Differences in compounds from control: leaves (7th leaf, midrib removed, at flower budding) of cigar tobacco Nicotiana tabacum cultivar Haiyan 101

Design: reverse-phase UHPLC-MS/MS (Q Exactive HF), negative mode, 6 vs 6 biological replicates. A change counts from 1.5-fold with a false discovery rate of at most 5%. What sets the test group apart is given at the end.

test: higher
3,13-Di-O-beta-D-glucopyranosylgeranyllinalool: 1.9x; 9,10,13-TriHOME: 1.8x; GMP: 1.7x; Tyr-Leu: 1.7x; Phe-Val: 1.6x.

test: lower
Val-Val: 4.8x; UDP-N-acetylglucosamine: 4.4x; p-Coumaroylquinic acid: 3.5x; Threonic acid: 2.2x; 2-Isopropylmalic acid: 2.1x; Gluconic acid: 1.6x; Shikimic acid: 1.6x.

The comparison: calcium and magnesium deficiency vs complete Hoagland's solution. Cigar tobacco plants were grown either on complete Hoagland's nutrient solution or on a modified solution lacking both calcium and magnesium salts. At flower budding, the seventh leaf was harvested without its midrib and profiled by untargeted negative-mode LC-MS. Magnesium is the central atom of chlorophyll and activates many enzymes, while calcium stabilizes cell walls and acts as a signalling ion. Deprived plants show poorly expanded, impaired leaves. Because both nutrients were withheld together, any change cannot be assigned to one of them alone.

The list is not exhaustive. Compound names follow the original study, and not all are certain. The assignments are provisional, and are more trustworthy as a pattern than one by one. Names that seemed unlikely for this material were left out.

Several compounds were lower in deficient leaves, including UDP-N-acetylglucosamine and the shikimate-pathway metabolites p-coumaroylquinic acid and shikimic acid. The dipeptide Val-Val showed the largest drop. A few dipeptides and the oxylipin 9,10,13-TriHOME were modestly higher. These are annotations from an untargeted survey, so individual identities are tentative.